Title: Metabolites of the diatom Skeletonema costatum after 27 h of hyperosmotic salt stress (60 vs 35 PSU)

Batch cultures of the marine centric diatom Skeletonema costatum were grown in artificial seawater. Sodium chloride-enriched medium then raised the salinity from the usual 35 to 60 practical salinity units, while control cultures received ordinary medium. After 27 hours, cells were collected on filters and extracted. Extract volumes scaled to cell density were derivatized by methoximation and silylation. Extracts were analysed by high-resolution Orbitrap gas chromatography–mass spectrometry. Diatoms cope with raised salinity partly by accumulating small organic compatible solutes, of which proline is a classic example.

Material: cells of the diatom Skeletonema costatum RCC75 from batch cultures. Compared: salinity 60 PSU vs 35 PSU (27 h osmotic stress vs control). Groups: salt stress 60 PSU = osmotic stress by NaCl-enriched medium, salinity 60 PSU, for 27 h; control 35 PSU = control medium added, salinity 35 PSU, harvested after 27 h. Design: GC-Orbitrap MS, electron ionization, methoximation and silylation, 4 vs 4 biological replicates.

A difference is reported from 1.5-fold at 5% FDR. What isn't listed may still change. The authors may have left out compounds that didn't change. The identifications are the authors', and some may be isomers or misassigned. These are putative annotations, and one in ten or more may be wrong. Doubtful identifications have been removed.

Of 21 compounds compared, 8 were higher and 9 lower in “salt stress 60 PSU” than in “control 35 PSU”.

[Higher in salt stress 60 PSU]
Proline | 12×, q=1e-07
Isoleucine | 8.6×, q=9e-07
Citric acid | 8.5×, q=8e-05
Phenylalanine | 8×, q=1e-06
Tryptophan | 4.1×, q=8e-05
Lysine | 3.8×, q=0.0003
Valine | 3.8×, q=2e-05
Threonine | 2.1×, q=0.002

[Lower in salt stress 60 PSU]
Glucose | 3.7×, q=2e-05
Dehydroascorbic acid | 3×, q=8e-05
Desmosterol | 2.8×, q=0.0002
Unsaturated fatty acid | 2.6×, q=0.0007
EPA | 2.4×, q=0.0009
Pyroglutamic acid | 2.3×, q=0.003
Disaccharide | 2.2×, q=0.002
Threonic acid 1,4-lactone | 2.1×, q=0.0004
Monoacylglycerol | 2×, q=0.003

Proline shows the largest rise, consistent with its textbook role as a compatible solute, and several other free amino acids (isoleucine, phenylalanine, valine, lysine, tryptophan) also rise. Glucose, a disaccharide and lipid-related compounds such as eicosapentaenoic acid and a monoacylglycerol are lower under salt stress. Several entries are named only to compound class, and pyroglutamic acid can form from glutamate or glutamine during derivatization.